Metabolites detected in rice seedling shoots by positive-mode LC-MS

Shoots of two-week-old seedlings of a pigmented indica rice variety were analysed by untargeted reverse-phase LC-MS in positive ion mode. The material included wild-type plants and an OsTTG1 knockout made by CRISPR/Cas9, both with and without 24 hours at 8 °C. OsTTG1 is a WD40 regulator of anthocyanin biosynthesis, and the names reported for all samples combined are listed here.

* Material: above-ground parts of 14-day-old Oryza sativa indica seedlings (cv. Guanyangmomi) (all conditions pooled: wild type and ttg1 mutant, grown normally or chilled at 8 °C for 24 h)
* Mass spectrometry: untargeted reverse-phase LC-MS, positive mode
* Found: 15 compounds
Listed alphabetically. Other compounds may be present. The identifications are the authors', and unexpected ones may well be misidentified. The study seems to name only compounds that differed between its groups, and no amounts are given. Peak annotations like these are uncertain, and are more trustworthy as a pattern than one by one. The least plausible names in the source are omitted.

* 2'-Deoxymugineic acid
* Glu-Leu
* Gly-Leu
* Ile-Gly
* Ile-Ser
* Ile-Thr
* Leu-Glu
* Methionine sulfoxide
* Phe-Gly
* Phe-Pro
* Quercetin
* Sucrose
* Tricetin
* Tyr-Ile
* Val-Ile

Most of the identified compounds are short dipeptides, whose isomeric forms (for example leucine versus isoleucine) cannot always be told apart by mass alone. Also listed are 2'-deoxymugineic acid, the iron-chelating phytosiderophore made by grasses such as rice, and the flavonoids quercetin and tricetin. Sucrose and methionine sulfoxide complete the list.